## Shoot polar metabolites of Lotus japonicus under 50 mM NaCl given from day 8 versus no salt

Soil-grown Lotus japonicus Gifu plants received nutrient solution with 50 mM NaCl from day 8 onwards and were compared with unsalted plants, all harvested at 28 days. Whole shoots were profiled for polar metabolites by GC-TOF-MS. Proline is a classic compatible osmolyte that many plants accumulate under salinity.

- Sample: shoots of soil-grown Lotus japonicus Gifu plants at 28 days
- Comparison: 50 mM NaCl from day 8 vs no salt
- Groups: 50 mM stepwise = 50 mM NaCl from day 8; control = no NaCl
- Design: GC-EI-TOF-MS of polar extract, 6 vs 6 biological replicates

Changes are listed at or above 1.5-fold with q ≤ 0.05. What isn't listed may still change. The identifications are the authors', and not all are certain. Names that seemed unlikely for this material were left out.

Of 57 compounds tested, 9 were higher and 13 lower in “50 mM stepwise” than in “control”.

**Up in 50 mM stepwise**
- Proline; 14x, 6/6 agree
- Pipecolic acid; 3.9x, 6/6 agree
- Serine; 3.2x, 6/6 agree
- Threonine; 2.4x, 6/6 agree
- Oxalic acid; 2.3x, 2/2 agree
- myo-Inositol; 1.8x, 6/6 agree
- Trehalose; 1.7x, 6/6 agree
- Glycine; 1.6x, 6/6 agree
- Dehydroascorbic acid; 1.5x, 6/6 agree

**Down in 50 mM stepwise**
- Malonic acid; 8.2x, 6/6 agree
- Malic acid; 5.7x, 6/6 agree
- 4-Hydroxycinnamic acid; 3.8x, 5/5 agree
- Phosphate; 3.4x, 6/6 agree
- Aspartic acid; 2.4x, 6/6 agree
- Fumaric acid; 2.3x, 6/6 agree
- Succinic acid; 2.1x, 6/6 agree
- Glutamine; 1.8x, 6/6 agree
- Glucose 6-phosphate; 1.8x, 6/6 agree
- Citric acid; 1.8x, 5/6 agree
- Shikimic acid; 1.6x, 4/4 agree
- Glutamic acid; 1.6x, 6/6 agree
- Threonic acid; 1.5x, 6/6 agree

Proline rises most strongly, together with pipecolic acid, serine and threonine. Malonic and malic acids fall most among the organic acids, with fumaric, succinic and citric acids also lower, and phosphate drops 3.4-fold.